# Sinapaldehyde

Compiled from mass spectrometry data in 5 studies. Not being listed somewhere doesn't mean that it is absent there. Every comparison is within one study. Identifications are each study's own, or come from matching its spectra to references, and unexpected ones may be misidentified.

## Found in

• seed (Chenopodium album): 1 study
• seed (Chenopodium formosanum): 1 study
• seed (Chenopodium quinoa): 1 study
• leaf (Populus deltoides): 1 study
• phloem (Populus deltoides): 1 study
• xylem fibers (Populus tremula): 1 study
• xylem ray cells (Populus tremula): 1 study
• ear (Triticum aestivum): 1 study

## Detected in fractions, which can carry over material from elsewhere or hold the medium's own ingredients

• root exudates (Brassica rapa): 1 study